## Intracellular metabolites of Saccharomyces cerevisiae CEN.PK113-7D grown in glucose-limited chemostats [1-162 of 325]

Yeast cells of the laboratory strain CEN.PK113-7D were grown in aerobic chemostats on a minimal mineral medium where glucose was the only limiting nutrient. Dilution rates ran from very slow growth up to about 0.4 per hour, spanning purely respiratory growth and, above about 0.28 per hour, respirofermentative growth in which ethanol is made despite ample oxygen (the Crabtree effect). Cells were quenched in cold methanol, pelleted and profiled by untargeted liquid chromatography–mass spectrometry. All growth rates are combined here into one view of the cells' small-molecule content.

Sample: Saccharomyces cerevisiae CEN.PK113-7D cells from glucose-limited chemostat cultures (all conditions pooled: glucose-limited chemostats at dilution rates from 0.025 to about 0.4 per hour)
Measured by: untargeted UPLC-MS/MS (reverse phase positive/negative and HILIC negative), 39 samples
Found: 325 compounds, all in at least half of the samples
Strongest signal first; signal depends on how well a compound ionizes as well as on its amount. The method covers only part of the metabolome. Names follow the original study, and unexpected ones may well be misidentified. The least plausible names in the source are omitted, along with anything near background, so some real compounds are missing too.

1. Glutamic acid
2. Palmitoleic acid
3. Glycerophosphocholine
4. Oleic acid or Vaccenic acid
5. Arginine
6. Glutamine
7. Palmitic acid
8. Histidine
9. Aspartic acid
10. PC 16:1_16:1 (tentative)
11. PC 16:1_18:1 (tentative)
12. Phosphate
13. Glutathione
14. Sulfate (tentative)
15. Isoleucine
16. Glycerophosphoethanolamine
17. Lysine
18. PE 16:1_18:1 (tentative)
19. Valine
20. AMP
21. Leucine
22. Phenylalanine
23. O-Acetylhomoserine
24. Trehalose
25. PE 16:1_16:1 (tentative)
26. 2-Isopropylmalic acid
27. Citrulline
28. Stearic acid
29. Alanine
30. Adenosine
31. Myristic acid
32. Ornithine
33. Homocitric acid
34. Asparagine
35. Threonine
36. Saccharopine
37. PI 16:0_18:1 (tentative)
38. Nicotinamide riboside
39. PC 16:0_16:1 (tentative)
40. Proline
41. FA 14:1
42. 2-Oxoglutaric acid
43. PC 16:0_18:1
44. Tyrosine
45. Glucose
46. Glycerophosphoserine (tentative)
47. PC 18:1_18:1
48. Citric acid
49. Thiamine
50. N-Acetylglutamic acid
51. Succinic acid
52. FA 17:1
53. Pyridoxal
54. Methionine
55. NAD+
56. Serine
57. Lauric acid
58. 2,3-Dihydroxyisovaleric acid
59. 2,3-Dihydroxy-2-methylbutanoic acid
60. Glycerophosphoinositol (tentative)
61. Tryptophan
62. Glucose 6-phosphate
63. N2-Acetylornithine
64. PI 16:1_18:1 (tentative)
65. Glyceric acid
66. NMN
67. Pantothenic acid
68. Pentadecanoic acid
69. Orotic acid
70. Pyridoxine
71. Malic acid
72. PI 16:1_16:1 (tentative)
73. 2-Methylcitric acid
74. Phytosphingosine
75. 3-Hydroxy-3-methylglutaric acid
76. Spermidine
77. Nicotinic acid riboside
78. PS 16:0_18:1
79. N6,N6,N6-Trimethyllysine
80. Ophthalmic acid
81. PI 18:0_18:1 (tentative)
82. Pyridoxamine
83. 1-Methyladenine
84. Ergosterol
85. PE 18:1_18:1
86. gamma-Glu-Cys
87. PE 16:0_18:1
88. 3-Hydroxykynurenine
89. Cys-Gly
90. Nicotinamide
91. Sedoheptulose 7-phosphate
92. Imidazolelactic acid
93. Isocitric acid
94. Glycine
95. Erythronic acid (tentative)
96. Pyruvic acid
97. Argininosuccinic acid
98. Cystathionine
99. CMP
100. 3-Hydroxyanthranilic acid
101. LPI 16:0
102. PC 18:0_18:1
103. Heptadecanoic acid
104. gamma-Glu-Ala
105. Malonic acid
106. LPE 18:1
107. LPC 16:1 (tentative)
108. Uridine
109. Deoxyadenosine
110. Mannose 6-phosphate
111. GMP
112. FA 20:1
113. Glutathione disulfide
114. N-Acetylputrescine
115. Adenine
116. gamma-Glu-Gln
117. gamma-Glutamyl-2-aminobutyric acid
118. myo-Inositol
119. Gluconic acid
120. 5-Aminolevulinic acid
121. Fumaric acid
122. Glycerol 3-phosphate
123. Thiamine monophosphate
124. Guanosine
125. 3-Phosphoglyceric acid
126. Guanine
127. Cysteine
128. Choline
129. 2-Hydroxy-3-methylbutyric acid
130. Sphinganine
131. Sedoheptulose
132. PI 18:1_18:1
133. Capric acid
134. 7-Methylguanine
135. UMP
136. Dihydroxyacetone phosphate
137. gamma-Glu-Gly
138. Kynurenine
139. Homocysteine
140. UDP-glucose or UDP-galactose
141. 4-Amino-5-hydroxymethyl-2-methylpyrimidine
142. Pyroglutamic acid
143. gamma-Glu-Glu
144. LPI 18:1 (tentative)
145. LPI 18:0
146. Cytidine 3'-monophosphate
147. 2'-O-Methyladenosine
148. 5'-Methylthioadenosine
149. Riboflavin
150. Pipecolic acid
151. Coenzyme A
152. Phosphoenolpyruvic acid
153. Glycerophosphoglycerol
154. gamma-Glu-Val
155. Phosphothreonine
156. Phosphocholine
157. Mannitol or Sorbitol
158. Arachidic acid
159. Histidinol
160. Biotin
161. Pseudouridine
162. N-Acetylglutamine

Among amino acids, glutamate leads, followed by arginine and glutamine, which fits yeast's reliance on these amino acids as its main nitrogen pool, with arginine held largely in the vacuole. Palmitoleic and oleic/vaccenic acids, along with phospholipids such as PC 16:1_16:1, PC 16:1_18:1 and PE 16:1_18:1, reflect the monounsaturated C16 and C18 chains that dominate yeast membranes. Amino acid synthesis intermediates also appear, including homocitrate and saccharopine on the fungal lysine route and 2-isopropylmalate on the leucine route; the ranking reflects instrument signal, which differs between compound classes, so it is not a direct measure of amount.